# Targeted secondary metabolites in root exudates of hydroponically grown Arabidopsis thaliana Col-0

Col-0 plants, the standard reference accession and one of the 19 founders of the MAGIC mapping population, were grown in hydroponic culture. The nutrient solution they released compounds into was collected after one week of exudation, at weeks five to six before bolting, and pooled from four plants. It was then concentrated and cleaned up on a C18 cartridge and measured by UPLC-QTOF mass spectrometry for a set of previously identified exudate metabolites.

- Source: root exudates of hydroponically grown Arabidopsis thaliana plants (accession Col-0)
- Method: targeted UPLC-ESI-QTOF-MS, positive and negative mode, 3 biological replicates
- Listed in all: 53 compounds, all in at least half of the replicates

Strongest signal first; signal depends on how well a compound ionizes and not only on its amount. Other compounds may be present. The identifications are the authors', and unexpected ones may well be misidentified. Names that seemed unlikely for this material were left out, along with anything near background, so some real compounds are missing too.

1. 8-Methylsulfinyloctan-1-amine
2. 9,12,13-TriHOME
3. 9,12,13-Trihydroxy-10E,15Z-octadecadienoic acid
4. 8-Methylthiooctylamine: detected in 2 of 3
5. Adenosine
6. Scopoletin
7. Uridine
8. Coniferin
9. Thymidine
10. G(8-5)FA sulfate
11. Didehydro-di(coumaroyl)spermidine sulfate
12. 4-Hydroxyindole-3-carboxaldehyde
13. 9-Methylsulfinylnonanoic acid
14. Scopoletin hexoside-pentoside
15. Syringin
16. 9,10-Dihydrohydroxyjasmonic acid sulfate
17. Esculetin
18. 2,5-Dihydroxybenzoic acid pentoside
19. Scopoletin benzoyl-hexoside-pentoside
20. G(8-O-4)S(8-5)G: detected in 2 of 3
21. Kaempferol 3-O-[rhamnosyl-(1->2)-glucoside]-7-O-rhamnoside: detected in 2 of 3
22. Leu-Pro
23. PC 9:0;COOH/0:0
24. G(8-O-4)FA sulfate
25. 2'-O-Methyladenosine
26. Guanosine
27. Tyr-Leu
28. G(8-O-4)S(8-8)S: detected in 2 of 3
29. G(8-O-4)Esculetin
30. Leu-Leu
31. G(8-O-4)G(8-8)S or G(8-O-4)S(8-8)G
32. Leu-Ile
33. Scopoletin dehydrodimer
34. Phe-Leu: detected in 2 of 3
35. Lariciresinol hexoside
36. 2-Hydroxy-3-(beta-D-xylopyranosyloxy)benzoic acid
37. Phe-Val
38. S(8-O-4)Esculetin
39. Ferulic acid dimer
40. Tyrosine
41. Val-Leu
42. G(8-O-4)S glycerol
43. Val-Phe
44. Tyr-Ile
45. Deoxyadenosine: detected in 2 of 3
46. Phe-Ile
47. S(8-8)S: detected in 2 of 3
48. Leu-Tyr
49. Ile-Phe
50. Val-Ile or Leu-Val
51. Esculin
52. Ile-Ile: detected in 2 of 3
53. Ile-Val

Near the top sit 8-methylsulfinyloctan-1-amine and its methylthio analogue, sulfur-containing amines related to the methionine-derived aliphatic glucosinolate side chains. Trihydroxy C18 fatty acids, nucleosides, the coumarin scopoletin with its relatives and glycosides, monolignol glucosides and oligolignols also appear, along with small hydrophobic dipeptides.